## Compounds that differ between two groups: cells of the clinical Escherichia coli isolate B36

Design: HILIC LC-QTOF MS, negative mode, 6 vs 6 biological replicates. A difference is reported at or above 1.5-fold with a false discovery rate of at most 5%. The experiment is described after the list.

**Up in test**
Metabolite	Fold change	Same direction in
Histidine	4.4x	6/6
5'-Methylthioadenosine	3.1x	6/6
NADPH	2.1x	6/6
Fructose	1.9x	6/6
Tyrosine	1.7x	6/6
UMP	1.6x	6/6
S-Adenosylhomocysteine	1.6x	6/6

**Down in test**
Metabolite	Fold change	Same direction in
Uracil	20x	6/6
Orotic acid	14x	6/6
Alanine	3.9x	6/6
Valine	3.4x	6/6
Succinic acid	2.6x	6/6

The two groups: pooled human serum vs RPMI medium (2 h). E. coli isolate B36, a clinical strain from a bloodstream infection, was precultured overnight in LB broth. It was then transferred either into pooled human serum, as a stand-in for the bloodstream, or into RPMI 1640 defined medium for 2 h at 37 °C. Washed cells were extracted in cold methanol–water and analysed by negative-mode HILIC LC–MS. The comparison asks how exposure to serum reshapes bacterial metabolism.

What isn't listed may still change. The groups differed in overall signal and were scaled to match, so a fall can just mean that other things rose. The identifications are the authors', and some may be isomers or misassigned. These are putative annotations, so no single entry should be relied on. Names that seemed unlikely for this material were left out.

The sharpest falls in serum-exposed cells are in uracil and orotic acid, an intermediate of de novo pyrimidine synthesis. Histidine and the S-adenosylmethionine by-products 5'-methylthioadenosine and S-adenosylhomocysteine are higher. Cells were washed, but small amounts of serum constituents may still carry over into the pellets.